**Metabolites in rhizosphere soil of uninoculated tomato (Solanum lycopersicum) grown at 25 °C, negative ion mode**

Tomato plants were grown at 25 °C without the bacterial wilt pathogen, then uprooted. The soil clinging within about 2 mm of the roots was brushed off as rhizosphere soil, extracted with methanol, acetonitrile and water, and profiled by untargeted LC-MS in negative ion mode. Rhizosphere soil mixes root exudates, root debris and products of the soil microbial community.

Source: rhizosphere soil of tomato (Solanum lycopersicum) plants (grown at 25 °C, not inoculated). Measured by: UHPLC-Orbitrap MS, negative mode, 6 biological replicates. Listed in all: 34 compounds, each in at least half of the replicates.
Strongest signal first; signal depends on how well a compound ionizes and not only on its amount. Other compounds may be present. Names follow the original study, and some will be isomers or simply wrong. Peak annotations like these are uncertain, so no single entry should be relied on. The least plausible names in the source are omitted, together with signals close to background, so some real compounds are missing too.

Palmitoleic acid; Palmitic acid; 13-HODE; Caprylic acid; Stearic acid; Myristic acid; Lauric acid; Capric acid; Sucrose; Mannitol; 9-OxoODE; Benzoic acid; 9,12,13-TriHOME; 16-Hydroxyhexadecanoic acid; Heptadecanoic acid; Lactic acid; Caproic acid.
4-Hydroxybenzaldehyde; 4-Hydroxybenzoic acid; Chlorogenic acid; Pyroglutamic acid; 3-Methyl-2-oxobutanoic acid; Azelaic acid; Inosine; Phenylacetic acid; 3-Hydroxymyristic acid; 12-Hydroxyjasmonic acid; Ferulic acid; Allantoin; Uridine; 12-OPDA; Hydrocinnamic acid; 3-Hydroxyoctanoic acid; Adenine.

Free fatty acids lead the list, from medium-chain caprylic and capric acids through palmitic, palmitoleic and stearic acids. Oxidized linoleic acid products such as 13-HODE, 9-OxoODE and 9,12,13-TriHOME sit high as well, alongside sucrose and mannitol. Names come from untargeted library matching and are tentative.